TG 59:4

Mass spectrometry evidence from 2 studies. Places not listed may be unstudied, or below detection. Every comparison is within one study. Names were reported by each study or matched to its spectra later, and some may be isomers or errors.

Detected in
  breast milk (Homo sapiens); 1 study
  ovary (Mytilus edulis); 1 study
  testis (Mytilus edulis); 1 study

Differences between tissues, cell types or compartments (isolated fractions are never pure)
  Mytilus edulis | ovary vs testis | 1.5× higher (n=43)